3-Caffeoylquinic acid

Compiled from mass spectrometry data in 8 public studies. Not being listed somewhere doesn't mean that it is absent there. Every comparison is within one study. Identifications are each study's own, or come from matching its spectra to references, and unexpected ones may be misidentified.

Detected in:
* fruit and vegetable juice (Malus domestica with Brassica oleracea with Rubus fruticosus with Citrus aurantiifolia with Zingiber officinale)	2 studies
* shoot (Brassica napus)	1 study
* leaf (Espeletia spp.)	1 study
* root (Panicum virgatum with Laccaria bicolor)	1 study
* root (Populus trichocarpa)	1 study
* ovary (Solanum lycopersicum)	1 study

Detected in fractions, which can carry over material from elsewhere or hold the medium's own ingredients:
* root, root exudates (Galium mollugo)	1 study
* root, root exudates (Galium verum)	1 study